## Homoserine

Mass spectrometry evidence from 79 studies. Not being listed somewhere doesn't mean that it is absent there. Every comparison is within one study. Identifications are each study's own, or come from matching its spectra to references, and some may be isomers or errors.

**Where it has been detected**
* feces (Mus musculus)	7 studies
* cultured cells (Escherichia coli)	3 studies
* blood plasma (Homo sapiens)	3 studies
* feces (Homo sapiens)	3 studies
* cecal contents (Mus musculus)	3 studies
* head (Drosophila melanogaster)	2 studies
* liver (Mus musculus)	2 studies
* cultured cells (Staphylococcus aureus)	2 studies
* cultured cells (Thalassiosira pseudonana)	2 studies
* leaf (Amaranthus caudatus)	1 study
* leaf (Amaranthus cruentus)	1 study
* leaf (Amaranthus hypochondriacus)	1 study
* whole body (Anopheles coluzzii with Plasmodium falciparum)	1 study
* seedling (Arabidopsis thaliana)	1 study
* shoot (Arabidopsis thaliana)	1 study
* aerial parts (Arabidopsis thaliana)	1 study
* seed (Arabidopsis thaliana)	1 study
* grain (Avena sativa)	1 study
* cultured cells (Bacteria)	1 study
* shoot (Brassica napus)	1 study
* biofilm (Candida albicans)	1 study
* biofilm (Candida albicans with Staphylococcus aureus)	1 study
* cultured cells (Candida glabrata)	1 study
* feces (Cervus elaphus)	1 study
* cultured cells (Chlamydomonas reinhardtii)	1 study
* leaf (Cucumis sativus)	1 study
* root (Cucurbita pepo)	1 study
* whole body (Drosophila melanogaster)	1 study
* feces (Felis catus)	1 study
* feces (Gallus gallus)	1 study
* root (Glycine max)	1 study
* leaf (Glycine soja)	1 study
* colostrum (Homo sapiens)	1 study
* glioblastoma xenograft (Homo sapiens with Mus musculus)	1 study
* leaf (Hordeum vulgare)	1 study
* ISE6 cells (Ixodes scapularis)	1 study
* ISE6 cells (Ixodes scapularis with Anaplasma phagocytophilum)	1 study
* ISE6 cells (Ixodes scapularis with Borrelia burgdorferi)	1 study
* ISE6 cells (Ixodes scapularis with Rickettsia buchneri)	1 study
* cultured cells (Klebsiella pneumoniae)	1 study
* promastigotes (Leishmania donovani)	1 study
* shoot (Lotus japonicus)	1 study
* hepatocellular carcinoma (Mus musculus)	1 study
* colon contents (Mus musculus)	1 study
* blood serum (Mus musculus)	1 study
* blood plasma (Mus musculus)	1 study
* cerebral cortex (Mus musculus)	1 study
* induced renal tubular epithelial cells (Mus musculus)	1 study
* striatum (Mus musculus)	1 study
* brain (Mus musculus)	1 study
* leaf (Nicotiana tabacum)	1 study
* seed (Oryza sativa)	1 study
* leaf (Pisum sativum)	1 study
* cecal content (Rattus norvegicus)	1 study
* cultured cells (Saccharomyces cerevisiae)	1 study
* ovary (Solanum lycopersicum)	1 study
* leaf (Solanum tuberosum)	1 study
* tuber (Solanum tuberosum)	1 study
* biofilm (Staphylococcus aureus)	1 study
* cultured cells (Streptococcus pneumoniae)	1 study
* cultured cells (Streptomyces virginiae)	1 study
* cultured cells (Yarrowia lipolytica)	1 study
* hot spring microbial mat (microbial community)	1 study

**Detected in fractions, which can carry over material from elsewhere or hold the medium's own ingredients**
* root exudate, root exudates (Dactylis glomerata)	1 study
* cultured cells, culture medium (Enterococcus faecium)	1 study
* leaf, apoplast (Hordeum vulgare)	1 study
* leaf, apoplast (Hordeum vulgare with Xanthomonas translucens)	1 study
* feces, supernatant (Mus musculus)	1 study
* cultured cells, culture medium (Thalassiosira pseudonana)	1 study
* cultured cells, culture medium (Thalassiosira pseudonana with Ruegeria pomeroyi)	1 study
* cultured cells, culture medium (Thalassiosira pseudonana with Stenotrophomonas sp. SKA14)	1 study
* cultured cells, culture medium (Thalassiosira pseudonana with Polaribacter dokdonensis)	1 study
* seawater, dissolved fraction (microbial community)	1 study
* synthetic bacterial community culture, culture medium (microbial community)	1 study

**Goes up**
* ASN2 deletion vs wild type, both 3 h in DMEM — Candida glabrata cells incubated in DMEM — 1.8x (n=6)
* human serum vs RPMI medium — Staphylococcus aureus strain BPH2760 cells — 1.6x (n=6)
* human serum vs RPMI medium — Staphylococcus aureus strain BPH2947 cells — 1.5x (n=6)
* pooled human serum vs RPMI medium (2 h) — cells of the clinical Escherichia coli isolate MS14387 — 4.8x (n=5)
* pooled human serum (2 h) vs RPMI 1640 medium, strain AJ218 — cells of Klebsiella pneumoniae clinical isolate AJ218 — 2x (n=6)
* 50 vs 30 days after pollination — embryos of developing Juglans mandshurica fruit — 8.5x (n=3)
* 70 vs 30 days after pollination — embryos of developing Juglans mandshurica fruit — 6.7x (n=3)
* 90 vs 30 days after pollination — embryos of developing Juglans mandshurica fruit — 3.7x (n=3)
* paeonol 50 mg/kg vs vehicle, both with 3% DSS colitis — feces of male BALB/c mice — 2.5x (n=7)
* sulfasalazine 500 mg/kg vs vehicle, both with 3% DSS colitis — feces of male BALB/c mice — 2.8x (n=8)
* mid-day (13:30 h) vs night (01:00 h) — top 5 mm of a hot spring chlorophototrophic microbial mat (Mushroom Spring, Yellowstone) — 1.7x (n=3)
* intermittent fasting vs control — liver tissue of mice with MAFLD-associated hepatocellular carcinoma — 1.8x (n=5)
* pollinated vs unpollinated, 2 days after anthesis, wild type — ovaries of Solanum lycopersicum cv. Micro-Tom plants — 28x (n=6)
* pollinated vs unpollinated, 4 days after anthesis, wild type — ovaries of Solanum lycopersicum cv. Micro-Tom plants — 2000x (n=6)
* procera mutant vs wild type, at anthesis — ovaries of Solanum lycopersicum cv. Micro-Tom plants — 9.8x (n=6)
* procera mutant vs wild type, unpollinated, 2 days after anthesis — ovaries of Solanum lycopersicum cv. Micro-Tom plants — 27x (n=6)
* procera mutant vs wild type, unpollinated, 4 days after anthesis — ovaries of Solanum lycopersicum cv. Micro-Tom plants — 1100x (n=6)
* 75 mM NaCl from germination vs no salt — shoots of 28-day-old soil-grown Lotus japonicus Gifu plants — 2.7x (n=6)

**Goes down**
* RPMI + galactose vs RPMI + glucose — cells of Streptococcus pneumoniae blood isolate 4559 (serotype 14) — 1.7x (n=6)
* during vs before H2 production phase, wild-type CC406 — Chlamydomonas reinhardtii cells from photobioreactor cultures — 18x (n=3)
* during vs before H2 production phase, Stm6Glc4 — Chlamydomonas reinhardtii cells from photobioreactor cultures — 6.5x (n=3)
* stationary phase (1 d) vs exponential phase, on glucose — Escherichia coli K-12 cells grown in shake flasks — 3.3x (n=3)
* stationary phase (3 d) vs exponential phase, on glucose — Escherichia coli K-12 cells grown in shake flasks — 3.2x (n=3)
* cobalamin limitation vs cobalamin replete, both under low light — cultures of the diatom Thalassiosira pseudonana CCMP1335 — 1.7x (n=3)
* cobalamin limitation vs cobalamin replete, both under saturating light — cultures of the diatom Thalassiosira pseudonana CCMP1335 — 2.6x (n=3)
* antibiotic cocktail (3 days) vs untreated — faeces of 8-week-old male C57BL/6 mice — 2.5x (n=38)
* 3% DSS colitis (7 days) vs untreated control — feces of male BALB/c mice — 2.1x (n=8)
* antibiotic treatment vs untreated — feces of female C57BL/6J mice — quantified only in control (n=8)
* 200 mM NaCl vs water (1 day) — roots of Cucurbita pepo cv. Xinhu 105 seedlings — 1.6x (n=3)
* 14 vs 7 days after flowering, cultivar 9311 — developing grains of field-grown rice (Oryza sativa) — 5x (n=4)
* arr1,10,12 triple mutant vs wild type, without NaCl — whole 11-day-old Arabidopsis thaliana seedlings grown on agar plates — 5x (n=3)
* arr1,10,12 triple mutant vs wild type, both 200 mM NaCl for 24 h — whole 11-day-old Arabidopsis thaliana seedlings grown on agar plates — 3.4x (n=3)